Metabolites reported in serum of adult ICR mouse offspring from dams exposed to filtered air or concentrated PM2.5

Female ICR mice breathed either filtered air or concentrated ambient fine particulate matter (PM2.5) for three months before mating and for 16 days of gestation. Serum was taken from their offspring at 11 weeks of age and analysed with a targeted, derivatization-based UPLC-MS/MS panel, which identifies each compound by matching it to a reference standard. The study links maternal PM2.5 exposure to altered gut microbes and glutamate metabolism in the offspring. This list pools the offspring of both exposure groups.

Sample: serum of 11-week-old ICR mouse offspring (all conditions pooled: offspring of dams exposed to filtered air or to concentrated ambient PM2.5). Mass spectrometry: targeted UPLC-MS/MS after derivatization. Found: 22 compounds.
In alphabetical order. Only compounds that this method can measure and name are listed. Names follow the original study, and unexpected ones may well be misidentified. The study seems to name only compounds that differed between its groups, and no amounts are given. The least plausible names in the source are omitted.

2-Hydroxyphenylacetic acid
23-Nordeoxycholic acid
3-Hydroxyisovaleric acid
7,12-Diketolithocholic acid
Alanine
Aspartic acid
CAR 3:0
Dihomo-gamma-linolenic acid
gamma-Linolenic acid
Heptanoic acid
Histidine
Homoserine
Hydroxyphenyllactic acid
Indole-3-acetic acid
Isovaleric acid
N-Acetylglucosamine
Nonanoic acid
Phenylalanine
Picolinic acid
Sarcosine
Tauro-omega-muricholic acid
Xylulose

The names span amino acids, bile acids, short- and medium-chain fatty acids and aromatic acids. Several are products of gut bacteria, including indole-3-acetic acid, hydroxyphenyllactic acid and 2-hydroxyphenylacetic acid, and tauro-omega-muricholic acid is a bile acid typical of mice. The list is not a full inventory of serum metabolites.